Bile acid profile of human umbilical cord blood serum from healthy full-term newborns

Umbilical cord blood was drawn from healthy full-term newborns within five minutes of delivery, before the placenta was delivered, and its serum bile acids were quantified by targeted UPLC-MS/MS against isotope-labelled standards. Cord blood reflects the fetal circulation, where bile acids come mainly from the fetal liver, with some transfer from the mother across the placenta. Primary bile acids (cholic and chenodeoxycholic acid) are made in the liver and conjugated to taurine or glycine. Secondary bile acids are formed from them by gut bacteria, which are sparse before birth.

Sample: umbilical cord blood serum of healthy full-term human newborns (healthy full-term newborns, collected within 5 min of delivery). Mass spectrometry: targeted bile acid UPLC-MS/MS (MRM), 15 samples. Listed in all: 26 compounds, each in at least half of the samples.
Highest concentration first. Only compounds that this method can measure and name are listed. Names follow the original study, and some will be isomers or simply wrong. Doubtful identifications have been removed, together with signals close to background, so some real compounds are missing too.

1. Taurochenodeoxycholic acid
2. Glycochenodeoxycholic acid
3. Taurocholic acid
4. Glycocholic acid
5. Taurohyocholic acid
6. 3-Oxocholic acid
7. Glycohyocholic acid
8. Hyocholic acid
9. Taurohyodeoxycholic acid
10. Glycochenodeoxycholic acid 3-sulfate
11. Tauro-alpha-muricholic acid
12. Cholic acid
13. Glycohyodeoxycholic acid
14. Norcholic acid
15. Ursodeoxycholic acid
16. Deoxycholic acid 3-sulfate
17. Glycochenodeoxycholic acid 3-glucuronide
18. 12-Ketochenodeoxycholic acid
19. Glycodeoxycholic acid 3-glucuronide
20. Glycoursodeoxycholic acid
21. Lithocholic acid
22. 7,12-Diketolithocholic acid
23. 7-Ketolithocholic acid
24. 6-Ketolithocholic acid
25. Taurolithocholic acid
26. Lithocholic acid 3-sulfate

Taurine and glycine conjugates of chenodeoxycholic and cholic acid lead the list, so the profile is dominated by conjugated primary bile acids. Hyocholic acid and its taurine and glycine conjugates also rank high; these 6α-hydroxylated bile acids are known features of fetal bile acid metabolism. Bacterial secondary bile acids such as lithocholic and deoxycholic acid derivatives are present only at low levels.